== Breast milk metabolites in women in remission from lactational mastitis versus healthy lactating women ==

Lactational mastitis is inflammation of the breast during breastfeeding, often with bacterial infection, and mothers want to know if milk is suitable once symptoms resolve. Milk was hand-expressed after the breast was cleaned and the first few millilitres were discarded. Samples came from women in remission and from age-matched healthy lactating controls. Polar metabolites were measured by reverse-phase LC-MS in negative ion mode.

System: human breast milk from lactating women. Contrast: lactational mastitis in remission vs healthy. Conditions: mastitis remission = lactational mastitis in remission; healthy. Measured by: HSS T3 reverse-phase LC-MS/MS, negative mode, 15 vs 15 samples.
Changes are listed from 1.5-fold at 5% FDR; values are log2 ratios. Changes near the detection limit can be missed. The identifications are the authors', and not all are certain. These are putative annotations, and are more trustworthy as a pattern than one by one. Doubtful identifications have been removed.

Of 89 compounds compared, 1 was higher and 2 lower in “mastitis remission” than in “healthy”.

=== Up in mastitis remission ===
• 3-Methyl-2-oxovaleric acid	+1.2, q=0.0009

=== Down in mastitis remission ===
• LPI 18:0	-1.1, q=0.03
• Lacto-N-tetraose	-0.7, q=0.03

Three identified metabolites pass the test: 3-methyl-2-oxovaleric acid, a breakdown product of isoleucine, is higher in milk after mastitis, while LPI 18:0 and lacto-N-tetraose are lower. The mix of oligosaccharides in milk depends strongly on each mother's secretor and Lewis genotype, so a difference in lacto-N-tetraose between two groups of women may partly reflect who was sampled rather than the disease. Milk composition also varies with diet, lactation stage and medication, and the groups are reported as matched only for age.